== 9-HOTrE ==

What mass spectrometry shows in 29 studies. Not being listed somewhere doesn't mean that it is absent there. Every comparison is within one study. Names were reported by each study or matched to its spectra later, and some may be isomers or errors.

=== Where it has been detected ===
leaf (Triticum aestivum): 2 studies
whole plant (Arabidopsis thaliana): 1 study
rosette (Arabidopsis thaliana): 1 study
leaf (Arachis hypogaea): 1 study
root (Brassica rapa): 1 study
inflorescence (Cannabis sativa): 1 study
pistil (Clematis): 1 study
bulbil (Dioscorea polystachya): 1 study
fruit (Fragaria x ananassa): 1 study
root (Glycine max): 1 study
root (Medicago sativa): 1 study
leaf (Medicago sativa): 1 study
colon contents (Mus musculus): 1 study
skin (Mus musculus): 1 study
bronchoalveolar lavage fluid (Mus musculus): 1 study
bronchoalveolar lavage fluid (Mus musculus with Influenza A virus): 1 study
leaf (Nicotiana tabacum with Bacillus velezensis): 1 study
leaf (Nicotiana tabacum): 1 study
seed (Oryza sativa): 1 study
pod (Phaseolus vulgaris): 1 study
flower (Salix songarica): 1 study
leaf (Salix songarica): 1 study
leaf (Solanum tuberosum): 1 study
leaf (Solanum tuberosum with Phytophthora infestans): 1 study
root (Sorghum bicolor): 1 study
anther (Triticum aestivum with Fusarium graminearum): 1 study
flower (Vitex negundo): 1 study
stem (Vitex negundo): 1 study
leaf (Vitex negundo): 1 study
pasture forage (microbial community): 1 study
cultured cells (microbial community): 1 study
fermented vegetable (microbial community with Brassica napus with Allium chrysanthum): 1 study

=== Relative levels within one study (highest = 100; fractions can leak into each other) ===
Vitex negundo: leaf 100, stem 48, flower 18

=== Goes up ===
influenza PR8 infection, 200 PFU (day 7) vs mock, in bronchoalveolar lavage fluid of C57BL/6 mice: 2x (n=10)
influenza PR8 infection, 200 PFU (day 11) vs mock, in bronchoalveolar lavage fluid of C57BL/6 mice: 2.6x (n=10)
influenza PR8 infection (6 days) vs mock (PBS, 19 days), in bronchoalveolar lavage fluid of C57BL/6 mice: 3.3x (n=4)
influenza PR8 infection (9 days) vs mock (PBS, 19 days), in bronchoalveolar lavage fluid of C57BL/6 mice: 4x (n=4)
influenza PR8 infection (11 days) vs mock (PBS, 19 days), in bronchoalveolar lavage fluid of C57BL/6 mice: 2.4x (n=4)
influenza PR8 infection (13 days) vs mock (PBS, 19 days), in bronchoalveolar lavage fluid of C57BL/6 mice: 1.9x (n=3)
influenza PR8 infection (day 6) vs PBS mock, in bronchoalveolar lavage fluid of C57BL/6 mice: 3.1x (n=5)
influenza PR8 infection (day 9) vs PBS mock, in bronchoalveolar lavage fluid of C57BL/6 mice: 7.4x (n=5)
influenza PR8 infection (day 11) vs PBS mock (day 11), in bronchoalveolar lavage fluid of C57BL/6 mice: 3.2x (n=5)
influenza PR8 day 9 vs mock (PBS, day 13), in bronchoalveolar lavage fluid of C57BL/6 mice: 3.1x (n=4)
fermentation day 5 vs day 0, in Huang Suan fermented vegetable made from young rapeseed pods and Allium chrysanthum: 2.1x (n=3)
FaCMT3 mutant vs wild type, full red fruit, in fruit of cultivated strawberry (Fragaria x ananassa 'Benihoppe'): 2.3x (n=3)
P. infestans 96 hpi vs before inoculation, resistant cultivar Ziyun No.1, in leaves of potato (Solanum tuberosum) plantlets: 1.9x (n=6)
cv. Zhaodong vs cv. Blue Moon, October (5 °C soil), in roots of field-grown Medicago sativa (alfalfa) on saline-alkali soil: 2.7x (n=4)
high light vs control light, 24 h, in leaf rosettes of soil-grown Arabidopsis thaliana Columbia plants: 6.1x (n=3)
japonica cv. Nipponbare vs indica cv. 9311, both at 14 days after flowering, in developing grains of Oryza sativa japonica cv. Nipponbare vs developing grains of Oryza sativa indica cv. 9311: 1.9x (n=4)

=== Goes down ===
maturation stage (about 175-180 days) vs expansion stage (115 days), in bulbils of field-grown Tiegun yam (Dioscorea polystachya): 1.8x (n=6)
1% mucin in drinking water (1 month) vs normal water, in feces of male C57BL/6N mice: 2.1x (n=5)
saline-alkali pasture vs non-saline pasture, in natural mixed forage grasses from Qinghai alpine pasture: 5.7x (n=6)
October (5 °C soil, cold acclimation) vs September (20 °C soil), cv. Blue Moon, in roots of field-grown Medicago sativa (alfalfa) on saline-alkali soil: 3.9x (n=4)
October (5 °C soil, cold acclimation) vs September (20 °C soil), cv. Zhaodong, in roots of field-grown Medicago sativa (alfalfa) on saline-alkali soil: 1.9x (n=4)
14 vs 7 days after flowering, cv. 9311, in developing grains of Oryza sativa indica cv. 9311: 9x (n=4)
14 vs 7 days after flowering, cv. Nipponbare, in developing grains of Oryza sativa japonica cv. Nipponbare: 3.9x (n=3)
14 vs 7 days after flowering, cv. Nongken 58, in developing grains of Oryza sativa japonica cv. Nongken 58: 4.2x (n=4)
14 vs 7 days after flowering, cv. Qingfengai, in developing grains of Oryza sativa indica cv. Qingfengai: 3.3x (n=4)

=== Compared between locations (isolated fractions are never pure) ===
flower vs stem, in Vitex negundo: 2.4x lower (n=3)
flower vs leaf, in Vitex negundo: 4.5x lower (n=3)
stem vs leaf, in Vitex negundo: 2.1x lower (n=3)